## Polar metabolite levels in Arabidopsis thaliana Col-0 rosette leaves across a stepwise NaCl series from 0 to 75 mM

Soil-grown Arabidopsis thaliana Col-0 plants were irrigated with nutrient solution containing 0, 10, 25, 50 or 75 mM NaCl. Salt was raised in 4-day steps, and each group was then held at its final level until harvest. This gradual acclimation mimics long-term, moderate salinity and not a sudden shock. Polar metabolites of rosette leaves were profiled by gas chromatography–mass spectrometry, with amounts normalized to fresh weight.

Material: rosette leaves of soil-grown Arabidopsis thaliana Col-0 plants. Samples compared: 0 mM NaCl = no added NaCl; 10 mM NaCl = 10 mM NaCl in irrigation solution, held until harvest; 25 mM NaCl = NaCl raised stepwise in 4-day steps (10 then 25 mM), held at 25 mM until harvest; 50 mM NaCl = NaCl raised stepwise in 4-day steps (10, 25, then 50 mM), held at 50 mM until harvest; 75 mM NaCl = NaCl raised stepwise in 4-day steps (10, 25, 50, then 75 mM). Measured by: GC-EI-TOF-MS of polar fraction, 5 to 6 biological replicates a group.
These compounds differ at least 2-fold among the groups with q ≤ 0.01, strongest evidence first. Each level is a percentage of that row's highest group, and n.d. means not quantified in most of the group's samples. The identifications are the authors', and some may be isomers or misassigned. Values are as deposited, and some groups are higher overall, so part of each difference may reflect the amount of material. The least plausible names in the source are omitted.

| compound | 0 mM NaCl | 10 mM NaCl | 25 mM NaCl | 50 mM NaCl | 75 mM NaCl |
| --- | --- | --- | --- | --- | --- |
| Proline | 4 | 5 | 11 | 33 | 100 |
| Fumaric acid | 100 | 47 | 20 | 7 | 3 |
| Phosphate | 100 | 51 | 34 | 34 | 14 |
| Succinic acid | 100 | 69 | 42 | 28 | 15 |
| Raffinose | 11 | 24 | 40 | 65 | 100 |
| Galactinol | 29 | 51 | 77 | 100 | 88 |
| Malic acid | 100 | 86 | 55 | 41 | 23 |
| Citric acid | 100 | 92 | 59 | 43 | 23 |
| cis-Aconitic acid | 100 | 93 | 70 | 53 | 27 |
| Putrescine | 28 | 33 | 78 | 83 | 100 |
| Threonine | 44 | 56 | 82 | 100 | 99 |
| Sucrose | 46 | 52 | 62 | 77 | 100 |
| Glycine | 44 | 37 | 58 | 100 | 77 |
| Fructose | 100 | 54 | 39 | 44 | 53 |
| Valine | 26 | 27 | 66 | 100 | 40 |
| Phenylalanine | 51 | 56 | 45 | 59 | 100 |

Proline, raffinose and putrescine reach their highest levels at 75 mM, whereas fumarate, succinate, malate, citrate, cis-aconitate and phosphate are highest without salt and fall as salt increases. Galactinol, valine, glycine and threonine peak at 50 mM. Values are per fresh weight, so changes in leaf water content under salt can contribute to the apparent shifts.